Title: Small molecules and lipids in colonic contents of DHA-supplemented mice

Colonic contents were collected from mice given dietary docosahexaenoic acid (DHA), an omega-3 fatty acid, and profiled by untargeted reverse-phase LC-MS covering lipids and small polar metabolites. The gut lumen holds a mix of diet residues, host secretions such as bile acids, and products of the resident bacteria.

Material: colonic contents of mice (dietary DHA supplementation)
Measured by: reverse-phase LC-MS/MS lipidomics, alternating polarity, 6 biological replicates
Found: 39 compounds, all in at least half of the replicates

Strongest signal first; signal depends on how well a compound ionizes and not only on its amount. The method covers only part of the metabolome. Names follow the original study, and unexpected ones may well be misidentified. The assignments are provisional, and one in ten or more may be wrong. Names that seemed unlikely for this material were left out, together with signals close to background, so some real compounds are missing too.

Deoxycholic acid
Linoleic acid
alpha-Tocopherol
beta-Muricholic acid
Oleic acid
Arachidonic acid
Palmitoylethanolamide
Uracil
Palmitic acid
Stearoyl ethanolamide
Adrenic acid
Sphingosine
Oleoyl ethanolamide
EPA
Hypoxanthine
9-OxoODE
Indole-3-carboxaldehyde
Deoxyadenosine
3-Hydroxyphenylpropanoic acid
Adenine
Thymine
Dihomo-gamma-linolenic acid
Palmitoleic acid
Isoleucine
Cholic acid
Daidzein
Adenosine
Thiamine
Myristic acid
3-Hydroxymyristic acid
4-Pyridoxic acid
Leu-Pro
Succinic acid
Bilirubin
Urocanic acid
Genistein
Glutamic acid
Ile-Glu
N-Acetylneuraminic acid

Deoxycholic acid, a secondary bile acid formed by gut bacteria from cholic acid, heads the list, and beta-muricholic acid, a primary bile acid typical of mice, also ranks high. Dietary lipids such as linoleic acid and alpha-tocopherol are prominent, and the soy isoflavones daidzein and genistein most likely come from the chow.